Flavonoids in Stylosanthes guianensis roots with and without Bradyrhizobium inoculation

Stylosanthes guianensis is a tropical forage legume that forms nitrogen-fixing root nodules with Bradyrhizobium bacteria. Thirty-day-old seedlings were either inoculated with Bradyrhizobium strain LZ3-2 or left uninoculated, then grown in acidic soil. Roots were harvested 60 days after transplanting and profiled with a targeted flavonoid panel by LC-MS/MS in positive ion mode. In legumes, flavonoids and isoflavonoids act both as signals that switch on rhizobial nodulation genes and as antimicrobial defence compounds.

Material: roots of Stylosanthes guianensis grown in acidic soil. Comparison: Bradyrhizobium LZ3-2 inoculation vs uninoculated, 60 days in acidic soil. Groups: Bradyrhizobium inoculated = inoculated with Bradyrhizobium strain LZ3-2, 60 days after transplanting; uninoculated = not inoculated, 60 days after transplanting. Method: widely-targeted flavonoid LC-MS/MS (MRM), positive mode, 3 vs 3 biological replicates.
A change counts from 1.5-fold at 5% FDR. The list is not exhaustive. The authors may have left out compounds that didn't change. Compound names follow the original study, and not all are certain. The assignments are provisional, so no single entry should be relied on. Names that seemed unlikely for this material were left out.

Of 8 compounds compared, 7 were higher and none lower in “Bradyrhizobium inoculated” than in “uninoculated”.

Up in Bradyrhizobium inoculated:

| molecule | fold change | same direction in |
| --- | --- | --- |
| Formononetin | 17-fold | 3/3 |
| Calycosin 7-O-glucoside | 14-fold | 3/3 |
| Naringenin | 8.3-fold | 3/3 |
| Rutin | 4.9-fold | 3/3 |
| Isoliquiritigenin | 4.4-fold | 3/3 |
| Daidzin | 3-fold | 3/3 |
| Genistein | 3-fold | 3/3 |

The compounds higher after inoculation come mostly from the isoflavonoid branch. These include formononetin, daidzin, genistein and calycosin 7-O-glucoside, together with their precursors isoliquiritigenin and naringenin. Inoculated roots probably carried nodules, so part of the difference may reflect nodule tissue in the sample rather than a change within root cells alone.